**Polar metabolites in normal colorectal tissue adjacent to colorectal cancer (human, HILIC targeted LC-MS/MS)**

This material is normal colorectal tissue taken 5 cm from the tumour margin during surgery for colorectal cancer, in patients who had not received radiotherapy or chemotherapy. The tissue was frozen, extracted in aqueous methanol, and measured by targeted multiple-reaction-monitoring mass spectrometry after hydrophilic-interaction chromatography, which favours polar compounds such as amino acids, nucleosides and small peptides. Each compound was identified against a library of standards by retention time and fragment ions.

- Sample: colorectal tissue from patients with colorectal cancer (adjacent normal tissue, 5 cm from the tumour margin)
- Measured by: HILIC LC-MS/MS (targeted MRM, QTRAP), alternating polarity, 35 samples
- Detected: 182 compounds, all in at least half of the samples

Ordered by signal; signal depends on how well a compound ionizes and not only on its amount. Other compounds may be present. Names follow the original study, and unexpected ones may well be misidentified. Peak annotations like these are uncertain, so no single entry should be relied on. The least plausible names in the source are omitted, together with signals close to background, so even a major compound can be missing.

rank	name
1	Hypoxanthine
2	Phenylalanine
3	Inosine
4	Xanthine
5	CAR 2:0
6	Glycerophosphocholine
7	Lactic acid
8	Creatinine
9	Valine
10	Glutamic acid
11	Uridine
12	Dimethylarginine
13	CAR 4:0
14	Isoleucine
15	Adenosine
16	Glutamine
17	2-Oxoadipic acid
18	Phosphoethanolamine
19	1-Methylguanosine
20	Dimethylglycine
21	AMP
22	Histidine
23	Leucine
24	Aspartic acid
25	Alanine
26	Trp-Ser
27	Creatine
28	Serine
29	Glucose 6-phosphate
30	Urea
31	Threonine
32	Methionine
33	beta-Alanine
34	Pseudouridine
35	CDP-choline
36	Citrulline
37	Thiamine
38	N1-Methyl-2-pyridone-5-carboxamide
39	Val-Ile
40	SM 18:1;O2/16:0
41	Val-Leu
42	Leu-Phe
43	Asparagine
44	Ornithine
45	Pro-Glu
46	Ala-Phe
47	Glycine
48	1-Methylinosine
49	Inositol 1-phosphate
50	N1-Methyl-4-pyridone-3-carboxamide
51	Val-Tyr
52	Leu-Leu
53	gamma-Glu-Gly
54	Phenylacetylglutamine
55	Ala-Arg
56	Phenyllactic acid
57	2-Hydroxybutyric acid
58	Hippuric acid
59	5-Methyluridine
60	Glutathione disulfide
61	Pyruvic acid
62	Pro-Thr
63	Lys-Val
64	N-Acetylneuraminic acid
65	Lys-Ser
66	Pro-Gly
67	CMP
68	Leu-Met
69	Glu-Gln
70	Pro-Leu
71	Lys-Ile
72	IMP
73	2-Aminobutyric acid
74	Pro-Ala
75	Orotic acid
76	Lys-Leu
77	Leu-Thr
78	PC 16:0_18:2
79	3-(3-Hydroxyphenyl)propanoic acid
80	Leu-Ala
81	Xanthosine
82	Phe-Tyr
83	Ser-Arg
84	Pro-Ser
85	Tyrosine
86	2-Hydroxy-3-methylbutyric acid
87	N2,N2-Dimethylguanosine
88	2-Oxoglutaric acid
89	gamma-Glu-Glu
90	Xanthurenic acid
91	GMP
92	Methionine sulfoxide
93	Kynurenic acid
94	Val-Arg
95	Val-Lys
96	Thr-Leu
97	Leu-Glu
98	1-Methylxanthine
99	Thr-Ile
100	PC 16:0_22:6
101	Kynurenine
102	Pro-Val
103	N-Acetylglutamine
104	Glucosamine 6-phosphate
105	Ala-Val
106	Pyroglutamic acid
107	Trp-Val
108	Adenine
109	Val-Met
110	Thr-Arg
111	trans-4-Hydroxyproline
112	Trp-Met
113	Trp-Ile
114	Uric acid
115	Succinic acid
116	Fucose
117	4-Guanidinobutanoic acid
118	Ala-Gln
119	Deoxyadenosine
120	Ala-Ala
121	Fumaric acid
122	Ile-Phe
123	Allantoin
124	Leu-Trp
125	Arabitol
126	3-Hydroxy-3-methylglutaric acid
127	N-Acetylphenylalanine
128	Riboflavin
129	Gly-Pro
130	Glucuronic acid
131	Phe-Lys
132	Met-Val
133	PC 18:1_18:1
134	Guanine
135	Azelaic acid
136	Trp-Thr
137	Ala-Glu
138	dAMP
139	Biotin
140	Leu-Tyr
141	Ile-Tyr
142	Met-Asp
143	N-Acetylaspartic acid
144	Val-Asp
145	Ile-Ala
146	Pro-Met
147	PC 16:0_16:0
148	NADP+
149	Thr-Glu
150	2-Hydroxyglutaric acid
151	N1-Acetylspermidine
152	Tryptophan
153	Guanidoacetic acid
154	Deoxycytidine
155	Thr-Asp
156	SM 34:2;O2
157	Val-Asn
158	Glutaric acid
159	Val-Val
160	7-Methylguanine
161	Pro-Lys
162	Val-Glu
163	UDP-glucuronic acid
164	PI 36:2
165	Ser-Val
166	Trp-Leu
167	Acetylglycine
168	Phosphocreatine
169	N-Acetylglutamic acid
170	CMP-N-acetylneuraminic acid
171	Ser-Gln
172	SM 18:1;O2/24:1
173	Tyr-Thr
174	Dihydrouridine
175	FAD
176	Ile-Gly
177	SM 18:1;O2/14:0
178	SM 18:1;O2/18:1
179	Thr-Val
180	SM 18:1;O2/18:0
181	Cer 18:1;O2/24:1
182	Lys-Met

Purine breakdown products lead the list: hypoxanthine, inosine and xanthine all rank above most amino acids, which fits ATP catabolism in tissue between resection and freezing. Signal in this targeted method depends on each compound's ionisation and fragmentation, so ranks between different compounds are only approximate. Many short dipeptides are detected alongside free amino acids, as expected from protein turnover and digestion in gut tissue.